== CL 18:2_18:2_18:2_20:4 ==

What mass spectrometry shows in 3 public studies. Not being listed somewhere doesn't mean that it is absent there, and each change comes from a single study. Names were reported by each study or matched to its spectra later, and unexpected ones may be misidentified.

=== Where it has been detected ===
* liver (Mus musculus): 1 study
* colon (Mus musculus): 1 study
* heart (Mus musculus): 1 study

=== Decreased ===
* colon tissue of mice | pre-IBD (high-fat diet plus antibiotics) vs healthy control | 1.8× (n=6)